Metabolites of normal yak lung tissue measured by negative-mode LC-MS

Lung tissue was taken at a slaughterhouse from adult domestic yaks (Bos grunniens) raised on the high-altitude Tibetan plateau, where the lung copes with cold and low oxygen. These samples come from lungs judged normal and serve as the reference for a comparison with fibrotic yak lung. Small molecules were extracted and surveyed by untargeted reverse-phase liquid chromatography–mass spectrometry in negative ionization mode.

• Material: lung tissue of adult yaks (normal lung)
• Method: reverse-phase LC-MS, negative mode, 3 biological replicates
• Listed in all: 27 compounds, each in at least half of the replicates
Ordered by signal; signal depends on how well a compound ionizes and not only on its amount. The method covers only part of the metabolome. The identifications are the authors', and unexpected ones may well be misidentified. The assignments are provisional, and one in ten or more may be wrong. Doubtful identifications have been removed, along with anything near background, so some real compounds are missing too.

| rank | molecule |
| --- | --- |
| 1 | Taurine |
| 2 | Uric acid |
| 3 | Aspartic acid |
| 4 | myo-Inositol |
| 5 | Pyroglutamic acid |
| 6 | Lysine |
| 7 | Citric acid |
| 8 | Tyrosine |
| 9 | Methionine |
| 10 | Histidine |
| 11 | Pyrophosphate |
| 12 | 2-Oxobutanoic acid |
| 13 | Tryptophan |
| 14 | Palmitic acid |
| 15 | Succinic acid |
| 16 | Glyceric acid |
| 17 | 3-Hydroxybutyric acid |
| 18 | Creatine |
| 19 | 3-Methyl-2-oxobutanoic acid |
| 20 | 4-Pyridoxic acid |
| 21 | Uridine |
| 22 | 2-Oxoglutaric acid |
| 23 | Fructose 1,6-bisphosphate |
| 24 | Arachidic acid |
| 25 | Hippuric acid |
| 26 | Xanthosine |
| 27 | Gly-Leu |

Taurine and uric acid lead the list, followed by aspartic acid, myo-inositol and pyroglutamic acid, with citric, succinic and 2-oxoglutaric acids from the TCA cycle further down. Hippuric acid, which is formed from dietary plant phenolics in ruminants, is likely carried in from blood, since lung tissue holds a large blood volume.